Title: DGMG 18:2

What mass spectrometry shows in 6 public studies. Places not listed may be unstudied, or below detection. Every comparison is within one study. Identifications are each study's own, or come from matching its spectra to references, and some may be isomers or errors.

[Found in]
- leaf (Camellia sinensis); 1 study
- root (Cucurbita pepo); 1 study
- leaf (Ginkgo biloba); 1 study
- leaf (Nicotiana benthamiana); 1 study
- root (Nicotiana tabacum); 1 study
- berry (Vitis vinifera); 1 study

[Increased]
- roots of Cucurbita pepo cv. Xinhu 105 seedlings | hydrogen-rich water vs water, both with 200 mM NaCl (1 day) | 3.1× (n=3)

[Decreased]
- roots of Cucurbita pepo cv. Xinhu 105 seedlings | 200 mM NaCl vs water (1 day) | 3.3× (n=3)
- roots of Cucurbita pepo cv. Xinhu 105 seedlings | hydrogen-rich water vs water (1 day) | 2.2× (n=3)